== Metabolites of mock-infected porcine IPEC-J2 intestinal epithelial cells (negative-mode LC-MS) ==

IPEC-J2 is a non-transformed epithelial cell line from the jejunum of a neonatal piglet, widely used to model enteric virus infection of the pig gut. These cells were mock-infected with culture medium only and then extracted with acetonitrile, methanol and water. The extract was profiled by untargeted reverse-phase LC-MS in negative ion mode.

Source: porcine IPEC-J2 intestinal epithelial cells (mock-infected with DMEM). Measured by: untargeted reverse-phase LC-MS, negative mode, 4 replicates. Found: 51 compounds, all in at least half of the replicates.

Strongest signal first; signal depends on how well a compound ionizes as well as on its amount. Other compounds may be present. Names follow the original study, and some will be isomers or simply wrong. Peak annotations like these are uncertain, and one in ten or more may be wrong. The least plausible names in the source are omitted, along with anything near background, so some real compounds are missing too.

- Glutamic acid
- Guanine
- Myristic acid
- Pyrophosphate
- Arachidonic acid
- Deoxyguanosine
- Fructose 1,6-bisphosphate
- Linoleic acid
- N-Acetylneuraminic acid
- Tyrosine
- Histidine
- UMP
- UDP-N-acetylglucosamine
- Sedoheptulose 7-phosphate
- Citric acid
- Cytidine
- Pseudouridine
- Ornithine
- Isoleucine
- PA 16:0_16:0
- Xanthine
- Malic acid
- Glycerol 1-phosphate
- UDP
- CAR 4:0
- CMP
- ADP
- Inosine
- Cholesterol sulfate
- CDP
- Serine
- Adenosine
- 3-Hydroxybutyric acid
- Asp-Phe
- Tryptophan
- Riboflavin
- Asp-Glu
- Deoxycytidine
- Dihydroxyacetone phosphate
- NAD+
- dAMP
- Ala-Leu
- N-Acetylaspartic acid
- Ala-Tyr
- cAMP
- UDP-glucuronic acid
- FAD
- S-Adenosylhomocysteine
- dGMP
- dUMP
- IMP

Glutamate heads the list, followed by guanine and myristic acid. Pyrophosphate, fatty acids such as arachidonic and linoleic acid, amino acids, nucleotides, sugar phosphates such as fructose 1,6-bisphosphate and sedoheptulose 7-phosphate, and UDP-N-acetylglucosamine follow. Ranks reflect ion signal, which depends on how well each compound ionizes in negative mode.